== PG 34:1 ==

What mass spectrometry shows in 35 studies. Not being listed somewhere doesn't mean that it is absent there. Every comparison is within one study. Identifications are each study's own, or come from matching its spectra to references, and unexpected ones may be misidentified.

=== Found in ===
• liver (Mus musculus)	4 studies
• root (Arabidopsis thaliana)	2 studies
• blood plasma (Homo sapiens)	2 studies
• cultured cells (Pseudomonas aeruginosa)	2 studies
• shoot (Arabidopsis thaliana)	1 study
• seedling (Arabidopsis thaliana)	1 study
• cultured cells (Bordetella pertussis)	1 study
• rumen fluid (Bos taurus)	1 study
• lung (Canis lupus familiaris)	1 study
• lung (Canis lupus familiaris with Toxocara canis)	1 study
• cultured cells (Chaetoceros tenuissimus)	1 study
• MDA-MB-468 cells (Homo sapiens)	1 study
• THP-1 macrophages (Homo sapiens)	1 study
• esophageal squamous cell carcinoma cells (Homo sapiens)	1 study
• brain organoids (Homo sapiens)	1 study
• root (Medicago sativa)	1 study
• leaf (Medicago sativa)	1 study
• feces (Mus musculus)	1 study
• C2C12 cells (Mus musculus)	1 study
• inner ear (Mus musculus)	1 study
• brown adipose tissue (Mus musculus)	1 study
• glioma (Mus musculus)	1 study
• alveolar macrophages (Mus musculus)	1 study
• cultured cells (Mycolicibacterium smegmatis)	1 study
• ovary (Mytilus edulis)	1 study
• testis (Mytilus edulis)	1 study
• brain (Rattus norvegicus)	1 study
• cultured cells (Saccharomyces cerevisiae)	1 study
• fruit pericarp (Solanum lycopersicum)	1 study
• leaf (Solanum lycopersicum)	1 study
• cultured cells (Sulfitobacter sp.)	1 study
• flower (Vitex negundo)	1 study
• stem (Vitex negundo)	1 study
• leaf (Vitex negundo)	1 study
• ocean water column (microbial community)	1 study

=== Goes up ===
• 100 ng/ml tunicamycin vs 0.01% DMSO mock, wild type [roots of 14-day-old Arabidopsis thaliana seedlings grown in vitro]: 2.2-fold (n=6)
• tunicamycin (100 ng/ml) vs DMSO, wild type [roots of 14-day-old Arabidopsis thaliana seedlings grown in vitro]: 6-fold (n=6)
• tunicamycin (100 ng/ml) vs DMSO, ire1a ire1b double mutant [roots of 14-day-old Arabidopsis thaliana seedlings grown in vitro]: 4.3-fold (n=6)
• tunicamycin (100 ng/ml) vs DMSO, IRE1A-complemented double mutant [roots of 14-day-old Arabidopsis thaliana seedlings grown in vitro]: 4.4-fold (n=6)
• tunicamycin (100 ng/ml) vs DMSO, ire1a ire1b double mutant [shoots of 14-day-old Arabidopsis thaliana seedlings grown in vitro]: 2.3-fold (n=6)

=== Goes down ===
• high-fat diet vs control diet (17 weeks), Klb floxed mice [liver of mice]: 13-fold (n=6)
• ahp2,3,5 triple mutant vs wild type, both 200 mM NaCl for 24 h [whole 11-day-old Arabidopsis thaliana seedlings grown on agar plates]: 1.7-fold (n=5)
• IRE1B-complemented vs ire1a ire1b double mutant, both on tunicamycin [shoots of 14-day-old Arabidopsis thaliana seedlings grown in vitro]: 2.2-fold (n=6)

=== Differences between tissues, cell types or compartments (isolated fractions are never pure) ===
• ovary vs testis [Mytilus edulis]: 13-fold lower (n=43)